PG 30:0

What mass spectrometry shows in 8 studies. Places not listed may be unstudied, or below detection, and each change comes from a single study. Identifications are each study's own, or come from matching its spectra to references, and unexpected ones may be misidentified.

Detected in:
- cultured cells (Pseudomonas aeruginosa): 2 studies
- cultured cells (Chaetoceros tenuissimus): 1 study
- heart left ventricle (Homo sapiens): 1 study
- esophageal squamous cell carcinoma cells (Homo sapiens): 1 study
- feces (Mus musculus): 1 study
- cultured cells (Staphylococcus aureus): 1 study
- ocean water column (microbial community): 1 study